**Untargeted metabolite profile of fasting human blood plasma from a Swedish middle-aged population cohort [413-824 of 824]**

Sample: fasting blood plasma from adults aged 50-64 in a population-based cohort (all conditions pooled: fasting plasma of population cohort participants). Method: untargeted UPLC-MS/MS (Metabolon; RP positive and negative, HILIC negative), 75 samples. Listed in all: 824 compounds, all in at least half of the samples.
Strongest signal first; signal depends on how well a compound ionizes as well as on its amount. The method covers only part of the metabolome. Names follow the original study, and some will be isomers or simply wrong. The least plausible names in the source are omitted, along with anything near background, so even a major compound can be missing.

| Metabolite | Seen in |
| --- | --- |
| 3beta-Hydroxy-5-cholestenoic acid | 75/75 |
| gamma-Glu-Met | 75/75 |
| gamma-Glu-Leu | 70/75 |
| 4-Guanidinobutanoic acid | 75/75 |
| 3-Methylglutarylcarnitine | 75/75 |
| Arabitol or Xylitol | 75/75 |
| 4-Allylphenol sulfate | 75/75 |
| 3-Methylcatechol sulfate | 75/75 |
| 2-Oxobutanoic acid | 75/75 |
| 9-Hydroxystearic acid | 73/75 |
| 16-Hydroxyhexadecanoic acid | 75/75 |
| PE 18:1_22:6 (tentative) | 67/75 |
| CAR 26:1 (tentative) | 75/75 |
| Cortisol | 75/75 |
| Hydroxyasparagine (tentative) | 75/75 |
| 3,4-Dihydroxybutyric acid | 75/75 |
| 6-Hydroxyindole sulfate | 75/75 |
| N5-Acetylornithine | 75/75 |
| LPE P-16:0 (tentative) | 75/75 |
| 13-HODE or 9-HODE | 75/75 |
| Glycocholic acid | 75/75 |
| Caproic acid | 67/75 |
| O-Sulfotyrosine | 75/75 |
| 16alpha-Hydroxy-DHEA 3-sulfate | 75/75 |
| Cer 18:0;O2/16:0 | 73/75 |
| Citraconic acid or Glutaconic acid | 75/75 |
| Succinylcarnitine | 73/75 |
| Glucuronic acid | 74/75 |
| Serotonin | 66/75 |
| Formiminoglutamic acid | 75/75 |
| DG 18:2_20:4 (tentative) | 64/75 |
| CAR 6:0;DC | 75/75 |
| Imidazoleacetic acid | 70/75 |
| LacCer 18:1;O2/22:0 (tentative) | 70/75 |
| 3-Amino-2-piperidone | 75/75 |
| 3-Hydroxyisovaleric acid | 75/75 |
| Pro-Gly | 70/75 |
| gamma-Glu-Tyr | 75/75 |
| gamma-Glu-Cit (tentative) | 75/75 |
| Thymol sulfate | 73/75 |
| N2-Acetyl-N6-methyllysine | 73/75 |
| Orotic acid | 75/75 |
| Picolinic acid | 75/75 |
| 2-Aminoheptanoic acid | 75/75 |
| 2-Oxooctanoic acid | 75/75 |
| 4-Ethylcatechol sulfate | 75/75 |
| 5-Acetylamino-6-formylamino-3-methyluracil | 75/75 |
| 3-Hydroxy-2-ethylpropionic acid | 75/75 |
| Taurolithocholic acid 3-sulfate | 75/75 |
| N1-Acetylspermidine or N8-Acetylspermidine | 70/75 |
| Taurocholenate sulfate (tentative) | 75/75 |
| cis-3,4-Methyleneheptanoic acid | 75/75 |
| 3beta,7alpha-Dihydroxy-5-cholestenoic acid | 74/75 |
| gamma-Glu-His | 75/75 |
| Cholic acid | 75/75 |
| Ectoine | 73/75 |
| 3-Methoxytyrosine | 75/75 |
| gamma-Glu-Ala | 72/75 |
| LPC 24:0 | 74/75 |
| 2-Hydroxyglutaric acid | 75/75 |
| Octadecanedioic acid | 75/75 |
| Docosahexaenoylcholine | 71/75 |
| Palmitoylethanolamide | 75/75 |
| Heme | 71/75 |
| Tridecenedioic acid (tentative) | 75/75 |
| 3-Hydroxystearic acid | 48/75 |
| N-Methylhydroxyproline (tentative) | 71/75 |
| 2-Aminoadipic acid | 75/75 |
| Pentonic acid (tentative) | 75/75 |
| 3-Hydroxyoctanoic acid | 75/75 |
| CAR 20:1 (tentative) | 75/75 |
| AMP | 75/75 |
| N2,N2-Dimethylguanosine | 75/75 |
| LPI 16:0 | 74/75 |
| Acetoacetic acid | 63/75 |
| Octadecadienedioic acid (tentative) | 75/75 |
| Salicylic acid | 74/75 |
| Fumaric acid | 75/75 |
| Cer 18:2;O2/16:0 (tentative) | 62/75 |
| Isovaleric acid | 71/75 |
| Dimethyl sulfone | 71/75 |
| CAR 18:3 (tentative) | 75/75 |
| gamma-Carboxyglutamic acid | 74/75 |
| 4-Vinylcatechol sulfate | 72/75 |
| Cer 18:2;O2/18:0 (tentative) | 66/75 |
| 5alpha-Pregnane-3beta,20alpha-diol disulfate | 75/75 |
| Dodecanedioic acid | 75/75 |
| Cer 32:1;O2 (tentative) | 68/75 |
| Hexadecanedioic acid | 75/75 |
| FA 22:2 | 75/75 |
| Tiglylcarnitine | 63/75 |
| Quinolinic acid | 75/75 |
| Pimeloylcarnitine or 3-Methyladipoylcarnitine | 72/75 |
| Benzoic acid | 54/75 |
| 5-Methyluridine | 75/75 |
| CAR 6:0;OH | 75/75 |
| Eicosanedioic acid | 75/75 |
| Decadienedioic acid (tentative) | 74/75 |
| Ethyl beta-D-glucopyranoside | 74/75 |
| Tetradecanedioic acid | 75/75 |
| Cer 18:0;O2/18:0 (tentative) | 60/75 |
| Galactonic acid | 62/75 |
| 2-Hydroxy-3-methylpentanoic acid | 75/75 |
| 2-Hydroxyisocaproic acid | 75/75 |
| S-Sulfocysteine | 75/75 |
| Oxindolylalanine | 75/75 |
| Ethyl alpha-glucopyranoside | 71/75 |
| 21-Hydroxypregnenolone disulfate | 75/75 |
| Oleoyl ethanolamide | 75/75 |
| Glycodeoxycholic acid 3-sulfate | 70/75 |
| Cer 17:1;O2/16:0 (tentative) | 63/75 |
| S-Allylcysteine | 60/75 |
| Imidazolepropionic acid | 75/75 |
| N6-Carboxymethyllysine | 59/75 |
| CAR 20:4 | 75/75 |
| Isoursodeoxycholic acid | 75/75 |
| 3-Hydroxyhexanoic acid | 75/75 |
| 4-Hydroxyhippuric acid | 75/75 |
| alpha-Amino-epsilon-caprolactam | 74/75 |
| CAR 17:0 (tentative) | 73/75 |
| LPE P-18:1 (tentative) | 75/75 |
| Heptanoic acid | 71/75 |
| 1-Methylinosine | 71/75 |
| Sphinganine 1-phosphate | 75/75 |
| Kynurenic acid | 75/75 |
| Methylsuccinoylcarnitine | 75/75 |
| FA 10:1 | 75/75 |
| CAR 4:0;DC | 61/75 |
| Pregnenolone sulfate | 72/75 |
| 2-Hydroxyoctanoic acid | 75/75 |
| Dihydrocaffeic acid sulfate | 67/75 |
| CAR 18:1;DC (tentative) | 75/75 |
| Dihomo-linolenoylcholine | 68/75 |
| p-Cresol glucuronide (tentative) | 73/75 |
| CAR 9:0 | 75/75 |
| gamma-Glu-Ile (tentative) | 74/75 |
| Cystathionine | 72/75 |
| N-Acetyl-1-methylhistidine (tentative) | 72/75 |
| 6-Bromotryptophan | 75/75 |
| Phenylacetylcarnitine | 67/75 |
| Thyroxine | 75/75 |
| N-Acetyl-2-aminooctanoic acid (tentative) | 75/75 |
| N-Acetylmethionine | 75/75 |
| Maleic acid | 72/75 |
| 3-Ureidopropionic acid | 71/75 |
| CAR 20:0 (tentative) | 74/75 |
| Glycoursodeoxycholic acid | 75/75 |
| MG 16:1 (tentative) | 59/75 |
| CAR 20:3 (tentative) | 74/75 |
| Sphingosine | 75/75 |
| Taurochenodeoxycholic acid | 72/75 |
| Methyl 4-hydroxybenzoate sulfate | 69/75 |
| N-Acetylglucosamine or N-Acetylgalactosamine | 70/75 |
| 3-Methylglutaconic acid | 75/75 |
| FA 7:1;DC (tentative) | 74/75 |
| 3-Methoxycatechol sulfate | 68/75 |
| 1,3-Dimethyluric acid | 75/75 |
| Androsterone glucuronide | 75/75 |
| Citramalic acid | 73/75 |
| Perfluorooctanoic acid | 75/75 |
| S-Methylcysteine | 75/75 |
| N-Acetylglutamic acid | 74/75 |
| gamma-Glu-Glu | 74/75 |
| N-Acetylphenylalanine | 75/75 |
| N-Acetyltryptophan | 75/75 |
| Levulinoylcarnitine | 54/75 |
| Oxindole | 74/75 |
| FA 16:1;DC (tentative) | 75/75 |
| Cholest-4-en-3-one | 71/75 |
| Metabolonic lactone sulfate | 75/75 |
| Butyric acid or Isobutyric acid | 72/75 |
| 3-(3-Hydroxyphenyl)propanoic acid | 57/75 |
| N-Acetylproline | 66/75 |
| 4-Allylpyrocatechol sulfate | 73/75 |
| beta-Citrylglutamic acid | 75/75 |
| Lithocholic acid sulfate | 74/75 |
| CAR 24:1 (tentative) | 70/75 |
| N,N-Dimethyl-5-aminovaleric acid | 61/75 |
| Glycochenodeoxycholic acid 3-sulfate | 71/75 |
| Galactosylhydroxylysine | 60/75 |
| Dihydroorotic acid | 75/75 |
| Cortisone | 75/75 |
| Carboxyethyl-GABA | 75/75 |
| Methylsuccinic acid | 75/75 |
| 5-Hydroxymethyl-2-furoylcarnitine (tentative) | 40/75 |
| 2-Hydroxy-4-(methylthio)butanoic acid | 75/75 |
| Erythritol | 74/75 |
| Tetrahydrocortisol glucuronide | 75/75 |
| Methyl glucopyranoside | 73/75 |
| 3-Methylcytidine | 75/75 |
| Xanthurenic acid | 73/75 |
| 2,3-Dihydroxyisovaleric acid | 74/75 |
| N-Acetyl-beta-alanine | 75/75 |
| FA 20:1;DC (tentative) | 70/75 |
| Tetradecadienedioic acid (tentative) | 72/75 |
| gamma-Glutamyl-2-aminobutyric acid | 71/75 |
| 3-Hydroxyadipic acid | 65/75 |
| N6-Acetyllysine | 75/75 |
| CAR 18:0;DC (tentative) | 68/75 |
| 11beta-Hydroxyandrosterone 3-glucuronide | 75/75 |
| Campesterol | 51/75 |
| FA 22:3 | 53/75 |
| Etiocholanolone glucuronide | 72/75 |
| C-Glycosyltryptophan | 75/75 |
| CAR 20:2 (tentative) | 65/75 |
| PI 16:0_20:4 (tentative) | 75/75 |
| N-Acetyltaurine | 75/75 |
| gamma-Glu-Val | 75/75 |
| 2-Hydroxylauric acid | 73/75 |
| gamma-Glu-Phe | 75/75 |
| Deoxycholic acid glucuronide | 70/75 |
| 6-Oxopiperidine-2-carboxylic acid | 75/75 |
| N-Acetyl-2-aminoadipic acid | 73/75 |
| 5alpha-Androstane-3beta,17alpha-diol disulfate | 67/75 |
| Gentisic acid | 71/75 |
| N-Palmitoylglycine | 75/75 |
| Glycochenodeoxycholic acid glucuronide | 68/75 |
| FA 24:6 | 47/75 |
| Sphinganine | 71/75 |
| CAR 18:1;OH | 67/75 |
| MG 20:4 | 72/75 |
| Vanillylmandelic acid | 75/75 |
| FA 22:3 (tentative) | 44/75 |
| gamma-CEHC | 74/75 |
| 4-Methoxyphenol sulfate | 72/75 |
| Ursodeoxycholic acid | 60/75 |
| N-Acetylvaline | 75/75 |
| Glutaric acid | 73/75 |
| CAR 22:6 (tentative) | 69/75 |
| 2-Acetamidophenol sulfate | 69/75 |
| 5alpha-Androstane-3alpha,17beta-diol monosulfate | 70/75 |
| Docosanedioic acid | 75/75 |
| Methyl indole-3-acetate | 66/75 |
| PI 16:0_18:2 | 75/75 |
| Taurodeoxycholic acid | 56/75 |
| Orotidine | 74/75 |
| N-Acetylglutamine | 75/75 |
| Cytidine | 69/75 |
| Glycerol 3-phosphate | 75/75 |
| 4-Hydroxyphenylacetoylcarnitine | 63/75 |
| Hexanoylglutamine | 75/75 |
| MG 20:3 | 66/75 |
| Spermidine | 72/75 |
| S-Methylmethionine | 50/75 |
| Alliin | 49/75 |
| Anthranilic acid | 68/75 |
| Pregnanediol 3-O-glucuronide | 73/75 |
| 5alpha-Pregnane-3beta,20alpha-diol monosulfate | 74/75 |
| 2,3-Dihydroxy-2-methylbutanoic acid | 65/75 |
| Salicyluric acid | 72/75 |
| N-Acetylglucosaminylasparagine | 74/75 |
| Androstanediol monosulfate | 39/75 |
| Deoxycholic acid 12-sulfate (tentative) | 53/75 |
| N-Carbamoylalanine | 73/75 |
| Phenylpyruvic acid | 75/75 |
| Dopamine 3-O-sulfate | 75/75 |
| CAR 22:0 (tentative) | 63/75 |
| 3-Indoleglyoxylic acid | 73/75 |
| SPB 16:1;O2 (tentative) | 53/75 |
| 1-Carboxyethylphenylalanine | 75/75 |
| 4-Oxoretinoic acid | 69/75 |
| N-Oleoyl serine | 74/75 |
| 3-Ethylcatechol sulfate | 71/75 |
| 3-Phosphoglyceric acid | 75/75 |
| cis-3,4-Methyleneheptanoylglycine | 75/75 |
| N-Oleoyl taurine | 72/75 |
| Tetrahydrocortisone glucuronide | 75/75 |
| Taurocholic acid | 61/75 |
| N-Acetylalliin | 47/75 |
| FA 12:1;DC (tentative) | 69/75 |
| Cortolone glucuronide | 74/75 |
| 1-Carboxyethylvaline | 75/75 |
| Dihydrothymine | 75/75 |
| N-Acetylleucine | 75/75 |
| Ribitol | 75/75 |
| 4-Hydroxycoumarin | 70/75 |
| N2-Acetylornithine | 68/75 |
| Propionylglycine | 73/75 |
| 2-Aminooctanoic acid | 75/75 |
| Isobutyrylglycine | 69/75 |
| 2,3-Dihydroxypyridine | 59/75 |
| Hercynine (tentative) | 56/75 |
| N-Acetyl-3-methylhistidine (tentative) | 51/75 |
| 8-Methoxykynurenic acid | 60/75 |
| N-Palmitoyl serine | 44/75 |
| 5-Hydroxyhexanoic acid | 59/75 |
| Guanidinosuccinic acid | 59/75 |
| LPC 26:0 (tentative) | 44/75 |
| MG 18:3 | 50/75 |
| Lanthionine | 55/75 |
| trans-3,4-Methyleneheptanoic acid | 48/75 |
| Guanidoacetic acid | 75/75 |
| N-Formylphenylalanine | 74/75 |
| LPG 16:0 (tentative) | 71/75 |
| Hydantoin-5-propionic acid | 75/75 |
| Sphingadienine | 51/75 |
| 4-Hydroxyglutamic acid | 66/75 |
| 5alpha-Pregnane-3beta,20beta-diol monosulfate | 72/75 |
| Isovalerylglycine | 68/75 |
| N-Acetyltyrosine | 74/75 |
| CAR 3:0;DC | 60/75 |
| 2-Furoylglycine | 66/75 |
| Succinimide | 52/75 |
| LPG 18:2 (tentative) | 65/75 |
| Cytosine | 49/75 |
| Hydroquinone sulfate | 72/75 |
| Tartaric acid | 39/75 |
| 12,13-DiHOME | 64/75 |
| 5alpha-Androstane-3beta,17beta-diol monosulfate | 67/75 |
| N-Acetylcitrulline | 67/75 |
| Sebacic acid | 73/75 |
| 3-Methyladipic acid | 62/75 |
| 2-Naphthol sulfate | 71/75 |
| N-Formylanthranilic acid | 75/75 |
| N6-Carbamoylthreonyladenosine | 74/75 |
| CAR 22:5 (tentative) | 50/75 |
| trans-2-Hexenoylglycine | 61/75 |
| 5alpha-Androstane-3alpha,17beta-diol disulfate | 45/75 |
| o-Cresol sulfate | 70/75 |
| Acisoga | 75/75 |
| N-Acetylhistidine | 75/75 |
| 4-Hydroxyphenylpyruvic acid | 68/75 |
| Glycolithocholic acid | 56/75 |
| N-Acetylasparagine | 72/75 |
| 3-Hydroxydodecanedioic acid (tentative) | 70/75 |
| N4-Acetylcytidine | 71/75 |
| 11beta-Hydroxyetiocholanolone glucuronide (tentative) | 68/75 |
| Maltose | 53/75 |
| 1,3,7-Trimethyluric acid | 60/75 |
| Azelaic acid | 44/75 |
| Taurodeoxycholic acid 3-sulfate | 54/75 |
| Caffeic acid sulfate | 52/75 |
| 9,10-DiHOME | 57/75 |
| 4-Hydroxyphenylacetylglutamine | 75/75 |
| Butyrylglycine | 58/75 |
| Nicotinamide riboside | 54/75 |
| 3-(3-Hydroxyphenyl)propionic acid sulfate | 61/75 |
| Arabinose | 49/75 |
| Uracil | 66/75 |
| N2,N5-Diacetylornithine | 74/75 |
| Pyrraline | 70/75 |
| 4-Methylguaiacol sulfate | 67/75 |
| 2-Methoxyhydroquinone sulfate | 42/75 |
| Cysteinesulfinic acid | 59/75 |
| Hyocholic acid | 64/75 |
| Homocitrulline | 74/75 |
| N-Acetylaspartylglutamic acid | 66/75 |
| Picolinoylglycine | 74/75 |
| Inosine | 75/75 |
| Deoxyuridine | 70/75 |
| 2-Butenoylglycine | 54/75 |
| Phenylacetylglutamic acid | 67/75 |
| Eugenol sulfate | 52/75 |
| 1-Carboxyethylleucine | 71/75 |
| Leu-Gly | 47/75 |
| Succinoyltaurine | 73/75 |
| Phenylacetic acid | 63/75 |
| Taurochenodeoxycholic acid 3-sulfate | 48/75 |
| Pantoic acid | 67/75 |
| LPG 18:0 | 61/75 |
| Vanillactic acid | 72/75 |
| 3-Hydroxyhippuric acid sulfate | 55/75 |
| Hypotaurine | 72/75 |
| 2-Hydroxydecanedioic acid | 63/75 |
| Hexanoylglycine | 59/75 |
| 3-Hydroxysebacic acid | 56/75 |
| 4-Acetylcatechol sulfate | 65/75 |
| 3,7-Dimethyluric acid | 50/75 |
| Saccharin | 56/75 |
| Homovanillic acid | 59/75 |
| Ile-Gly | 64/75 |
| gamma-Glu-Trp | 71/75 |
| Linoleoyl ethanolamide | 58/75 |
| Glycomuricholic acid (tentative) | 50/75 |
| 3beta-Hydroxy-5-cholenoic acid | 64/75 |
| 4-Methylhexanoylglutamine | 64/75 |
| Riboflavin | 65/75 |
| Indoleacetyl glutamine | 66/75 |
| 3-(3-Amino-3-carboxypropyl)uridine (tentative) | 74/75 |
| 5-Hydroxyindole sulfate | 55/75 |
| Corticosterone | 56/75 |
| N-Stearoyltaurine | 55/75 |
| N-Acetylkynurenine | 60/75 |
| Vanilloylglycine | 60/75 |
| Cholic acid glucuronide | 44/75 |
| Xylose | 45/75 |
| N-Methyltaurine | 49/75 |
| Salicyluric acid glucuronide (tentative) | 67/75 |
| 2'-O-Methyluridine | 74/75 |
| 1-Carboxyethylisoleucine | 71/75 |
| Indole-3-carboxylic acid | 69/75 |
| Succinyladenosine | 70/75 |
| 1,2,3-Benzenetriol sulfate | 42/75 |
| Tyramine O-sulfate | 63/75 |
| Glycohyocholic acid | 49/75 |
| 3-Acetylphenol sulfate | 54/75 |
| 4-Acetylphenol sulfate | 59/75 |
| N-Stearoylserine (tentative) | 49/75 |
| Umbelliferone sulfate | 42/75 |
| 5alpha-Androstan-3alpha,17alpha-diol monosulfate | 46/75 |
| FAD | 64/75 |
| S-Adenosylhomocysteine | 67/75 |
| alpha-CMBHC glucuronide | 52/75 |
| 2,4-Dimethylphenol sulfate or 2,5-Dimethylphenol sulfate | 45/75 |
| 17alpha-Hydroxypregnenolone 3-sulfate | 48/75 |
| Carnosine | 41/75 |
| N6-Methyladenosine | 53/75 |
| 1-Carboxyethyltyrosine | 60/75 |
| 3-Hydroxy-2-methylpyridine sulfate | 47/75 |
| 3-Methoxytyramine sulfate | 53/75 |
| Phenyl glucuronide | 39/75 |
| Xanthosine | 38/75 |